Title: Metabolites in the culture medium of human ECT1/E6E7 cervical epithelial cells after 18 hours (LC-MS, negative mode)

ECT1/E6E7 cells are human ectocervical epithelial cells immortalized with the HPV16 E6 and E7 oncogenes and are used as a model of cervical squamous intraepithelial lesions. Here the cells were grown alone for 18 hours in DMEM with 10% fetal bovine serum, without antibiotics, as the reference condition for a co-culture study with the bacterium Acinetobacter lwoffii. The cell-free supernatant was analysed by untargeted reverse-phase liquid chromatography–mass spectrometry.

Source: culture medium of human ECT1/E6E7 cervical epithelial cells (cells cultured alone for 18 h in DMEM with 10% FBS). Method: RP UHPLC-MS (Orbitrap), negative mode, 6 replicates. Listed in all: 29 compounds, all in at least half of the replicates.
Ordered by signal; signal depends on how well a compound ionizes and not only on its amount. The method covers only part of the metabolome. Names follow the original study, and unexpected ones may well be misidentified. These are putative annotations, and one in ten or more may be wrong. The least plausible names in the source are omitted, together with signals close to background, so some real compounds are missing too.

1. Pyroglutamic acid
2. Isoleucine
3. PC 16:0_18:1
4. PC 16:0_16:0
5. Malic acid
6. Glyceric acid
7. PC 18:1_18:1
8. N-Acetylleucine
9. Glutamine
10. PC 18:1_18:2
11. Pantothenic acid
12. Nicotinic acid
13. Arachidonic acid
14. Pyridoxal
15. Linolenic acid
16. 4-Hydroxybenzoic acid
17. Myristic acid
18. Palmitoleic acid
19. 2-Hydroxybutyric acid
20. Xanthine
21. Kynurenine
22. N-Acetylphenylalanine
23. gamma-Glu-Cys
24. Caprylic acid
25. LPG 16:0
26. EPA
27. Capric acid
28. Thymidine
29. 2-Oxoglutaric acid

The list mostly reflects the medium and serum: pyroglutamic acid, which forms readily from glutamine, leads, followed by isoleucine and serum-derived phosphatidylcholines such as PC 16:0_18:1. Vitamins and vitamin-related compounds from the medium and serum, including pantothenic acid, nicotinic acid and pyridoxal, are also detected.